PC O-16:0_18:2

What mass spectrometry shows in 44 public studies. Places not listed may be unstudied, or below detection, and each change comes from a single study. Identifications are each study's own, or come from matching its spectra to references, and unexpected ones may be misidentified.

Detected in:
- blood serum (Mus musculus) — 6 studies
- blood plasma (Homo sapiens) — 4 studies
- heart (Mus musculus) — 3 studies
- HCT116 cells (Homo sapiens) — 2 studies
- blood serum (Homo sapiens) — 2 studies
- liver (Mus musculus) — 2 studies
- blood plasma (Gallus gallus) — 1 study
- blood plasma (Gallus gallus with Mycoplasma synoviae) — 1 study
- liver (Homo sapiens) — 1 study
- bronchoalveolar lavage fluid (Homo sapiens with Mycoplasma pneumoniae) — 1 study
- HEK293T cells (Homo sapiens) — 1 study
- colorectal tumor (Homo sapiens) — 1 study
- breast cancer xenograft (Homo sapiens with Mus musculus) — 1 study
- breast cancer xenograft (Homo sapiens with Mus musculus with Gallus gallus) — 1 study
- LIM1215 cells (Homo sapiens) — 1 study
- NCI-H460 cells (Homo sapiens) — 1 study
- HEC-1-B cells (Homo sapiens) — 1 study
- 786-O xenograft tumor (Homo sapiens with Mus musculus) — 1 study
- meningioma (Homo sapiens) — 1 study
- cerebral cortex (Homo sapiens) — 1 study
- PANC-1 cells (Homo sapiens) — 1 study
- SW1990 cells (Homo sapiens) — 1 study
- lung (Mus musculus) — 1 study
- skin wound (Mus musculus) — 1 study
- blood plasma (Mus musculus) — 1 study
- spleen B cells (Mus musculus) — 1 study
- colon (Mus musculus) — 1 study
- subcutaneous adipose tissue (Mus musculus) — 1 study
- kidney (Mus musculus) — 1 study
- biceps femoris muscle (Sus scrofa) — 1 study
- backfat (Sus scrofa) — 1 study
- liver (Sus scrofa) — 1 study
- blood serum (Sus scrofa) — 1 study

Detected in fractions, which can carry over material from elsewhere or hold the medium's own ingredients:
- Huh7 cells, Golgi apparatus (Homo sapiens) — 1 study

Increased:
- chick CAM engraftment vs ex vivo slice culture, day 9, in human primary triple-negative breast cancer patient-derived xenograft tumour tissue: 1.9x (n=3)
- four weeks of swimming exercise vs sedentary, in heart tissue of C57BL/6J mice: 2.5x (n=5)
- LPS-induced acute lung injury vs PBS, in lung tissue of mice: 4x (n=10)

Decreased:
- FH-deficient RCC vs no-tumor controls, in human blood plasma: 1.6x (n=10)
- fatal vs asymptomatic COVID-19, in serum of adult COVID-19 patients without major comorbidities: 1.7x (n=16)
- ECI2 overexpression vs negative control vector, in human HCT116 colorectal cancer cells: 1.8x (n=3)
- high-fat diet vs normal control chow, in kidneys of 8-month-old female C57BL/6J mice: 1.5x (n=3)
- high-fat diet vs normal diet, both with vehicle, in abdominal subcutaneous adipose tissue of C57BL/6J mice: 1.8x (n=6)